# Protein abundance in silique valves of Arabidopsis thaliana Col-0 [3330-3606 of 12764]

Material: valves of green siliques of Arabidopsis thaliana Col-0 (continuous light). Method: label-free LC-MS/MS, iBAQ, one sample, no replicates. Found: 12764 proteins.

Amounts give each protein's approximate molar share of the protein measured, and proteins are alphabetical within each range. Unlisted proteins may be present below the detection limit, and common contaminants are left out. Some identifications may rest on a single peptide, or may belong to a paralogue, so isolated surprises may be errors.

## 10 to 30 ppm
symbol,accession,name
AAP1,Q42400,Amino acid permease 1
ABCB26,Q8RY46,"ABC transporter B family member 26, chloroplastic"
ABCB27,Q0WML0,ABC transporter B family member 27
ACX1.2,Q9ZQP2,Putative peroxisomal acyl-coenzyme A oxidase 1.2
AGD9,Q9FIQ0,Probable ADP-ribosylation factor GTPase-activating protein AGD9
AHA6,Q9SH76,"ATPase 6, plasma membrane-type"
AIG2C,Q9MBH1,Protein AIG2 C
AMC9,Q9FYE1,Metacaspase-9
APY2,Q9SPM5,Apyrase 2
At1g01210,AT1G01210,DNA-directed RNA polymerase subunit
At1g04780,AT1G04780,(thale cress) hypothetical protein
At1g05270,AT1G05270,(thale cress) hypothetical protein
At1g09740,AT1G09740,(thale cress) hypothetical protein
At1g11440,AT1G11440,At1g11440
At1g13990,AT1G13990,AT4g27310/M4I22_120
At1g16210,AT1G16210,Coiled-coil domain-containing protein
At1g25530,Q9C6M2,Lysine histidine transporter-like 6
At1g26690,Q9LQY3,Transmembrane emp24 domain-containing protein p24delta9
At1g28570,Q9FXJ1,GDSL esterase/lipase At1g28570
At1g29530,AT1G29530,At1g29530
At1g30470,AT1G30470,SIT4 phosphatase-associated family protein
At1g31830,Q9C6S5,Probable polyamine transporter At1g31830
At1g32410,Q9AST6,Vacuolar protein sorting-associated protein 55 homolog
At1g32520,AT1G32520,Uncharacterized protein At1g32520
At1g33811,Q8L5Z1,GDSL esterase/lipase At1g33811
At1g52270,AT1G52270,Uncharacterized protein F19K6.11
At1g55280,AT1G55280,DUF7755 domain-containing protein
At1g63290,AT1G63290,Ribulose-phosphate 3-epimerase
At1g65230,AT1G65230,"Transmembrane protein, putative (DUF2358)"
AT1G65540,AT1G65540,
At1g66680,AT1G66680,AR401
At1g73110,AT1G73110,"Ribulose bisphosphate carboxylase/oxygenase activase, chloroplastic"
AT1G77420,AT1G77420,
At1g80160,AT1G80160,GLYI7
AT2G04280,AT2G04280,
At2g20280,Q9SK74,Zinc finger CCCH domain-containing protein 21
At2g20490,Q93XX8,H/ACA ribonucleoprotein complex subunit 3-like protein
At2g23120,AT2G23120,Expressed protein
At2g28680,AT2G28680,Cupin type-1 domain-containing protein
AT2G30000,AT2G30000,
At2g32450,Q8S8L9,Uncharacterized TPR repeat-containing protein At2g32450
AT2G34510,AT2G34510,
At2g36145,AT2G36145,Expressed protein
At2g37690,AT2G37690,phosphoribosylaminoimidazole carboxylase
At2g43630,AT2G43630,Nucleusenvelope protein
At2g43720,AT2G43720,FAM136A-like protein (DUF842)
At2g43780,AT2G43780,At2g43780/F18O19.11
At2g44525,AT2G44525,NADH dehydrogenase [ubiquinone] 1 alpha subcomplex assembly factor 3
At3g01930,AT3G01930,Major facilitator superfamily protein
At3g02510,AT3G02510,Regulator of chromosome condensation (RCC1) family protein
At3g05230,Q9MA96,Signal peptidase complex subunit 3A
At3g07090,AT3G07090,AT3G07090 protein
At3g08840,AT3G08840,D-alanine-D-alanine ligase family
At3g12130,Q9C7C3,Zinc finger CCCH domain-containing protein 36
At3g15810,Q9LVZ8,Protein LURP-one-related 12
At3g17350,AT3G17350,non-specific serine/threonine protein kinase
At3g17930,AT3G17930,DAC
At3g19240,AT3G19240,Dem protein
At3g19900,AT3G19900,AT3G19900 protein
At3g26960,AT3G26960,Pollen Ole e 1 allergen and extensin family protein
At3g28220,AT3G28220,AT3g28220/T19D11_3
At3g28720,AT3G28720,(thale cress) hypothetical protein
At3g47910,AT3G47910,USP domain-containing protein
At3g50280,Q9SND9,Uncharacterized acetyltransferase At3g50280
At3g51660,AT3G51660,LS1-like protein
At3g52610,AT3G52610,GATA zinc finger protein
At3g58600,AT3G58600,Adaptin ear-binding coat-associated protein 1 NECAP-1
At3g59020,F4J738,Importin beta-like SAD2 homolog
At3g59500,AT3G59500,Integral membrane HRF1 family protein
At3g62530,AT3G62530,Uncharacterized protein At3g62530
At4g01897,AT4G01897,At4g01897
AT4G02120,AT4G02120,
At4g05090,Q9M0Y6,"Putative 3'(2'),5'-bisphosphate nucleotidase, mitochondrial"
At4g08350,Q9STN3,Putative transcription elongation factor SPT5 homolog 1
At4g10050,AT4G10050,Protein phosphatase methylesterase 1
At4g12230,AT4G12230,Maspardin
At4g13500,AT4G13500,At4g13500
At4g13710,Q944R1,Probable pectate lyase 15
At4g17085,AT4G17085,Membrane lipoprotein
AT4G17140,AT4G17140,
At4g17260,AT4G17260,L-lactate dehydrogenase
At4g22530,AT4G22530,S-adenosyl-L-methionine-dependent methyltransferases superfamily protein
At4g23500,AT4G23500,Pectin lyase-like superfamily protein
At4g23760,AT4G23760,CHCH domain-containing protein
At4g24810,AT4G24810,Uncharacterized protein At4g24810
At4g26620,AT4G26620,Sucrase-like protein
At4g26870,Q8H104,"Aspartate--tRNA ligase 1, cytoplasmic"
At4g33490,AT4G33490,Eukaryotic aspartyl protease family protein
At4g34950,AT4G34950,Uncharacterized protein
At4g36190,AT4G36190,At4g36190
At4g38930,AT4G38930,Ubiquitin fusion degradation UFD1 family protein
At5g07340,Q38798,Calnexin homolog 2
At5g07360,AT5G07360,Amidase family protein
AT5G08570,AT5G08570,
At5g09620,AT5G09620,Octicosapeptide/Phox/Bem1p family protein
At5g17010,Q6AWX0,D-xylose-proton symporter-like 2
AT5G17070,AT5G17070,
At5g22860,AT5G22860,AT5G22860 protein
At5g25940,AT5G25940,Nodulin-like protein
AT5G26260,AT5G26260,
At5g28237,AT5G28237,Tryptophan synthase
At5g41050,AT5G41050,(thale cress) hypothetical protein
At5g41870,AT5G41870,At5g41870
AT5G42070,AT5G42070,
AT5G42090,AT5G42090,
At5g42770,AT5G42770,(thale cress) hypothetical protein
At5g47540,Q9FGK3,Putative MO25-like protein At5g47540
At5g52410,AT5G52410,Oxidoreductase/transition metal ion-binding protein
At5g58100,AT5G58100,Transmembrane protein
At5g66090,AT5G66090,Cell wall integrity/stress response component
At5g67630,AT5G67630,RuvB-like helicase
AXR4,Q9FZ33,Protein AUXIN RESPONSE 4
BAK1,Q94F62,BRASSINOSTEROID INSENSITIVE 1-associated receptor kinase 1
BARD1,F4I443,BRCA1-associated RING domain protein 1
BCCP2,Q9LLC1,"Biotin carboxyl carrier protein of acetyl-CoA carboxylase 2, chloroplastic"
BGAL15,Q9C6W4,Beta-galactosidase 15
BGLU15,O64879,Beta-glucosidase 15
BHLH80,Q9C8P8,Transcription factor bHLH80
BIG3,Q9LPC5,Brefeldin A-inhibited guanine nucleotide-exchange protein 3
BIR2,Q9LSI9,Inactive LRR receptor-like serine/threonine-protein kinase BIR2
BSK8,Q9FHD7,Serine/threonine-protein kinase BSK8
BXL2,Q94KD8,Probable beta-D-xylosidase 2
CALS10,Q9SJM0,Callose synthase 10
CAND1,Q8L5Y6,Cullin-associated NEDD8-dissociated protein 1
CCT6A,Q9M888,T-complex protein 1 subunit zeta 1
CGR3,Q0WPN7,Probable pectin methylesterase CGR3
CHLD,Q9SJE1,"Magnesium-chelatase subunit ChlD, chloroplastic"
CHUP1,Q9LI74,"Protein CHUP1, chloroplastic"
CIA1,O80990,Protein CIA1
CKA2,Q08466,Casein kinase II subunit alpha-2
CLMP1,O48802,Protein CLMP1
CML14,Q8VZ50,Probable calcium-binding protein CML14
CML20,O82659,Probable calcium-binding protein CML20
COI1,O04197,Coronatine-insensitive protein 1
COR15B,Q9SIN5,"Protein COLD-REGULATED 15B, chloroplastic"
COV1,F4IUE7,Protein CONTINUOUS VASCULAR RING 1
CPK10,Q9M9V8,Calcium-dependent protein kinase 10
CPK32,Q6NLQ6,Calcium-dependent protein kinase 32
CPK5,Q38871,Calcium-dependent protein kinase 5
CPRD49,Q9SRM5,GDSL esterase/lipase CPRD49
CRK17,Q8L710,Cysteine-rich receptor-like protein kinase 17
CRWN1,F4HRT5,Protein CROWDED NUCLEI 1
CRWN4,Q9FLH0,Protein CROWDED NUCLEI 4
CSN4,Q8L5U0,COP9 signalosome complex subunit 4
CSN7,Q94JU3,COP9 signalosome complex subunit 7
CSN8,P43255,COP9 signalosome complex subunit 8
CSP3,Q94C69,Cold shock domain-containing protein 3
CTF2A,AT2G35660,
CTL2,Q9LSP9,Chitinase-like protein 2
CUL1,Q94AH6,Cullin-1
CURT1D,Q8LDD3,"Protein CURVATURE THYLAKOID 1D, chloroplastic"
CYP72A11,Q9LUC9,Cytochrome P450 72A11
CYS3,Q41906,Cysteine proteinase inhibitor 3
DIR19,Q9C523,Dirigent protein 19
DIR7,Q9LID5,Dirigent protein 7
DPL1,Q9C509,Sphingosine-1-phosphate lyase
DRP1B,Q84XF3,Phragmoplastin DRP1B
DRP3A,Q8S944,Dynamin-related protein 3A
EIF4B2,Q9SAD7,Eukaryotic translation initiation factor 4B2
EIF4E1,O23252,Eukaryotic translation initiation factor 4E-1
ELM1,Q93YN4,Mitochondrial fission protein ELM1
EMB2369,Q9XEA0,"Leucine--tRNA ligase, chloroplastic/mitochondrial"
EMB2761,F4IFC5,"Threonine--tRNA ligase, chloroplastic/mitochondrial 2"
ENT1,Q8VXY7,Equilibrative nucleotide transporter 1
EXLB1,O23547,Expansin-like B1
EXO70A1,Q9LZD3,Exocyst complex component EXO70A1
EXO84B,Q9LTB0,Exocyst complex component EXO84B
FCLY,P57681,Farnesylcysteine lyase
FLAP1,Q8RWI0,"FLUCTUATING-LIGHT-ACCLIMATION protein 1, chloroplastic"
FTIP3,Q9M2R0,FT-interacting protein 3
GEBPL,Q9SB42,GLABROUS1 enhancer-binding protein-like
GGR,Q39108,"Heterodimeric geranylgeranyl pyrophosphate synthase small subunit, chloroplastic"
GLCNAC1PUT1,Q940S3,UDP-N-acetylglucosamine diphosphorylase 1
GPP2,Q8VZP1,(DL)-glycerol-3-phosphatase 2
HCC1,Q8VYP0,"Protein SCO1 homolog 1, mitochondrial"
HEMB1,Q9SFH9,"Delta-aminolevulinic acid dehydratase 1, chloroplastic"
HIPP05,Q9SJL2,Heavy metal-associated isoprenylated plant protein 5
HIPP07,Q9C5D3,Heavy metal-associated isoprenylated plant protein 7
HISN6A,AT5G10330,
HPR3,Q9LE33,Glyoxylate/hydroxypyruvate reductase HPR3
HSP70-15,F4HQD4,Heat shock 70 kDa protein 15
IPI:F1,IPI:F1,
KPHMT1,O82357,"3-methyl-2-oxobutanoate hydroxymethyltransferase 1, mitochondrial"
LCB1,Q94IB8,Long chain base biosynthesis protein 1
LCR45,P82760,Defensin-like protein 75
LLG1,Q9FKT1,GPI-anchored protein LLG1
MAP65-1,Q9FLP0,65-kDa microtubule-associated protein 1
MBD6,Q9LTJ1,Methyl-CpG-binding domain-containing protein 6
MBS2,Q9FFD8,Protein METHYLENE BLUE SENSITIVITY 2
MFDX2,Q8S904,"Adrenodoxin-like protein 2, mitochondrial"
MNS1,Q9C512,"Mannosyl-oligosaccharide 1,2-alpha-mannosidase MNS1"
MNS2,Q8H116,"Mannosyl-oligosaccharide 1,2-alpha-mannosidase MNS2"
MOS11,Q9LZ08,Protein MODIFIER OF SNC1 11
MSRA3,Q9LY14,Peptide methionine sulfoxide reductase A3
MSRA5,Q9SL43,Peptide methionine sulfoxide reductase A5
MSRB1,Q9C8M2,"Peptide methionine sulfoxide reductase B1, chloroplastic"
MUCI70,Q9FZ97,Probable hexosyltransferase MUCI70
MYB5,Q38850,Transcription repressor MYB5
ndhA,Q37165,"NAD(P)H-quinone oxidoreductase subunit 1, chloroplastic"
ndhN,Q9LVM2,"NAD(P)H-quinone oxidoreductase subunit N, chloroplastic"
NHX1,Q68KI4,Sodium/hydrogen exchanger 1
NIFU5,Q9C8J2,"NifU-like protein 5, mitochondrial"
NPF2.10,Q944G5,Protein NRT1/ PTR FAMILY 2.10
NPF6.4,Q9LVE0,Protein NRT1/ PTR FAMILY 6.4
NRP1,Q9CA59,NAP1-related protein 1
NUDT1,Q9CA40,Nudix hydrolase 1
NUDT2,Q94B74,Nudix hydrolase 2
NUP98A,Q8RY25,Nuclear pore complex protein NUP98A
OPT7,O82485,Oligopeptide transporter 7
P4H5,Q24JN5,Prolyl 4-hydroxylase 5
PAB5,Q05196,Polyadenylate-binding protein 5
PABN2,Q9FJN9,Polyadenylate-binding protein 2
PANK2,Q8L5Y9,Pantothenate kinase 2
PCBER1,Q9T030,Phenylcoumaran benzylic ether reductase 1
PDF1B,Q9FUZ2,"Peptide deformylase 1B, chloroplastic/mitochondrial"
PGM48,Q9LSC4,"Plastoglobule-localized metallopeptidase 48, chloroplastic"
PHOT2,P93025,Phototropin-2
PIRL4,Q9SVW8,Plant intracellular Ras-group-related LRR protein 4
PME15,Q9ZQA3,Probable pectinesterase 15
PME32,Q9LXK7,Probable pectinesterase/pectinesterase inhibitor 32
PME51,Q9LXD9,Probable pectinesterase/pectinesterase inhibitor 51
PPH1,P49599,Protein phosphatase 2C 57
PRL1,Q42384,Protein pleiotropic regulatory locus 1
PRP8A,Q9SSD2,Pre-mRNA-processing-splicing factor 8A
PSP,O82796,"Phosphoserine phosphatase, chloroplastic"
PUB1,Q9LF41,Probable ubiquitin conjugation factor E4
PXN,O04200,Peroxisomal nicotinamide adenine dinucleotide carrier
PYRB,P49077,"Aspartate carbamoyltransferase, chloroplastic"
QUA3,Q93W95,Probable pectin methyltransferase QUA3
RABA1F,Q9FJH0,Ras-related protein RABA1f
RABG3C,Q9LW76,Ras-related protein RABG3c
RANGAP2,Q9M651,RAN GTPase-activating protein 2
RBX1A,Q940X7,RING-box protein 1a
RLP51,Q9SN38,Receptor-like protein 51
RNS1,P42813,Ribonuclease 1
RNU1,Q42404,U1 small nuclear ribonucleoprotein 70 kDa
RPL19B,Q9LUQ6,Large ribosomal subunit protein eL19z
RPN9A,Q8RWF0,26S proteasome non-ATPase regulatory subunit 13 homolog A
RPP1A,Q8LCW9,Large ribosomal subunit protein P1w
RPS21C,Q3E902,Small ribosomal subunit protein eS21y
RPS3C,Q9FJA6,Small ribosomal subunit protein uS3x
SAD2,F4IRR2,Importin beta-like SAD2
SAL3,Q8GY63,"Probable 3'(2'),5'-bisphosphate nucleotidase 3"
SAT3,Q39218,"Serine acetyltransferase 3, mitochondrial"
SCPL45,Q93Y09,Serine carboxypeptidase-like 45
SE,Q9ZVD0,Serrate RNA effector molecule
SEC15B,F4JHH5,Exocyst complex component SEC15B
SEC6,Q94AI6,Exocyst complex component SEC6
SH3P1,Q9C865,SH3 domain-containing protein 1
SNAT2,Q9C666,"GCN5-related N-acetyltransferase 1, chloroplastic"
SPHK2,F2Y4A3,Sphingosine kinase 2
SPS2,Q9FY54,Probable sucrose-phosphate synthase 2
SPT16,O82491,FACT complex subunit SPT16
SQE3,Q8VYH2,Squalene epoxidase 3
SRP-54C,P49967,Signal recognition particle subunit SRP54 3
SSRP1,Q05153,FACT complex subunit SSRP1
STR18,Q9FKW8,Thiosulfate sulfurtransferase 18
SYNC3,Q9SSK1,"Asparagine--tRNA ligase, cytoplasmic 3"
TATA,Q9LKU2,"Sec-independent protein translocase protein TATA, chloroplastic"
TATB,Q9XH75,"Sec-independent protein translocase protein TATB, chloroplastic"
TET3,Q9M1E7,Tetraspanin-3
TIC20-II,O82251,"Protein TIC 20-II, chloroplastic"
TMN8,F4KIB2,Transmembrane 9 superfamily member 8
TOM5,Q9SD80,Mitochondrial import receptor subunit TOM5 homolog
TOPP1,P30366,Serine/threonine-protein phosphatase PP1 isozyme 1
U2AF65B,Q8L716,Splicing factor U2af large subunit B
UBC28,Q94F47,Ubiquitin-conjugating enzyme E2 28
UBC6,P42750,Ubiquitin-conjugating enzyme E2 6
UGT73B2,Q94C57,UDP-glucosyl transferase 73B2
UGT79B2,Q9T080,UDP-glycosyltransferase 79B2
UGT79B3,Q9T081,UDP-glycosyltransferase 79B3
UGT80B1,Q9XIG1,Sterol 3-beta-glucosyltransferase UGT80B1
VAC14,Q9ZU97,Protein VAC14 homolog
VTI11,Q9SEL6,Vesicle transport v-SNARE 11
WDR5A,Q9M2Z2,COMPASS-like H3K4 histone methylase component WDR5A
WHY2,Q8VYF7,"Single-stranded DNA-binding protein WHY2, mitochondrial"
XERO2,P42758,Dehydrin Xero 2